## TG 16:0_28:1

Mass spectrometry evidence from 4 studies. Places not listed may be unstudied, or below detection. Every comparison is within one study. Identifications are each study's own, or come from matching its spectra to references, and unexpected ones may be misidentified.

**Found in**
N/TERT-1 cells (Homo sapiens): 1 study
blood serum (Homo sapiens): 1 study
breast cancer cell lines (Homo sapiens): 1 study
EO771 cells (Mus musculus): 1 study